# Small molecules in serum from healthy adults, positive-mode LC-MS

Serum from adults with normal kidney function, recruited as controls for a study of anemia in chronic renal failure, was extracted with methanol and profiled by untargeted reverse-phase LC-MS in positive ionization mode. Positive mode favours amino acids, carnitines, choline compounds and other basic or nitrogen-containing metabolites.

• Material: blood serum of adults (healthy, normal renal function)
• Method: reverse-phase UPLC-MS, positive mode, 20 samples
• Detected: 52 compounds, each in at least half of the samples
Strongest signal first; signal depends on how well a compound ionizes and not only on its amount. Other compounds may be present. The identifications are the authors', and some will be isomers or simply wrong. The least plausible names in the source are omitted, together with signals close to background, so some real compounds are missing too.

1. Leucine
2. Carnitine
3. Phenylalanine
4. Tryptophan
5. Betaine
6. Valine
7. Proline
8. Creatinine
9. Creatine
10. Methionine
11. Retinol
12. Glutamine
13. Glycerophosphocholine
14. ADMA
15. Lysine
16. S1P
17. Nicotinamide
18. CAR 10:0
19. Uracil
20. CAR 16:0
21. CAR 8:0
22. Kynurenine
23. Cholesterol
24. Phenylacetylglutamine
25. Bilirubin
26. Caffeine
27. CAR 3:0
28. Threonine
29. Theophylline
30. CAR 4:0
31. Indole-3-acetic acid
32. LPC 16:0
33. Ornithine
34. Glutamic acid
35. Cortisol
36. Indolelactic acid
37. 3-Methylxanthine
38. 7-Methylguanine
39. 1-Methylnicotinamide
40. Hippuric acid
41. Methylimidazoleacetic acid
42. 1-Methylhistidine
43. Kynurenic acid
44. Theobromine
45. 3-Aminoisobutyric acid
46. N6-Acetyllysine
47. Xanthine
48. Pantothenic acid
49. Asparagine
50. 1-Methyladenosine
51. CAR 2:0
52. Phenylacetylglycine

Amino acids such as leucine, phenylalanine, tryptophan and valine dominate, together with carnitine and betaine. A series of acylcarnitines, creatine and creatinine, and diet-derived methylxanthines such as caffeine, theophylline and theobromine also appear. Ranks are ion intensities and depend on how well each compound ionizes.